**Polar metabolites in mouse splenic CD8+ T cells, 96 h after in vitro activation versus naive cells (HILIC, negative mode)**

CD8+ T cells were purified from the spleens of C57BL/6J mice and activated in culture with plate-bound anti-CD3, soluble anti-CD28 and IL-2 for 48 h, then kept in IL-2 alone. Activation turns quiescent naive cells into large, rapidly dividing effector cells with heavily reprogrammed metabolism. Here cells harvested 96 h after activation are compared with cells taken at the start. The same number of cells was sampled at each time point and washed once before extraction.

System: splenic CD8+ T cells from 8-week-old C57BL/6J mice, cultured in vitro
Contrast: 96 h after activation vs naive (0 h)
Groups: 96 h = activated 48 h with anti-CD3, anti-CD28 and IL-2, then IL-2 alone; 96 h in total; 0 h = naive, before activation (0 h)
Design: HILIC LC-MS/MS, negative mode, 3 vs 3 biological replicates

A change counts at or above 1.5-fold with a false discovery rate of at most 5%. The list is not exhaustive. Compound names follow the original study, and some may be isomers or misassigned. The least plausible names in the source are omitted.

Of 63 compounds compared, 6 were higher and 3 lower in “96 h” than in “0 h”.

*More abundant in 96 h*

| molecule | factor | same direction in |
| --- | --- | --- |
| Glutathione | 7.5x | 3/3 |
| Orotidine | 3.7x | 3/3 |
| Lactic acid | 3.2x | 3/3 |
| Pseudouridine | 2.6x | 3/3 |
| Inosine | 2.4x | 3/3 |
| Proline | 2.1x | 3/3 |

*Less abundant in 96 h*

| molecule | factor | same direction in |
| --- | --- | --- |
| Aspartic acid | 4.7x | 3/3 |
| Threonic acid | 3.5x | 3/3 |
| Cholesterol sulfate | 2.5x | 3/3 |

The rise in lactic acid fits the switch to aerobic glycolysis that accompanies T cell activation, and the higher orotidine with lower aspartic acid is consistent with demand for pyrimidine synthesis in dividing cells. Glutathione shows the largest increase. Activated cells are much larger than naive ones, so levels at equal cell number partly reflect cell size. The culture medium also contained beta-mercaptoethanol and serum.